## Mesobilirubinogen

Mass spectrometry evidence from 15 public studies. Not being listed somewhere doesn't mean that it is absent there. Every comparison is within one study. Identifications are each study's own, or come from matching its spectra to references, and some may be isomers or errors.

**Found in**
* blood plasma (Homo sapiens): 5 studies
* feces (Homo sapiens): 3 studies
* feces (Mus musculus): 3 studies
* cecal contents (Mus musculus): 2 studies
* feces (Felis catus): 1 study
* blood serum (Homo sapiens): 1 study
* intestinal contents (Mus musculus): 1 study
* feces (Mus musculus with Romboutsia ilealis): 1 study

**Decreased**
* feces of female C57BL/6J mice | antibiotic treatment vs untreated | quantified only in control (n=8)